**N-Butyrylleucine**

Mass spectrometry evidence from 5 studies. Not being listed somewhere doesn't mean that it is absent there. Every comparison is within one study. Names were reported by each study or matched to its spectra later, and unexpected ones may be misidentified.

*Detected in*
feces (Homo sapiens) — 3 studies
cecal contents (Mus musculus) — 1 study
cecal content (Rattus norvegicus) — 1 study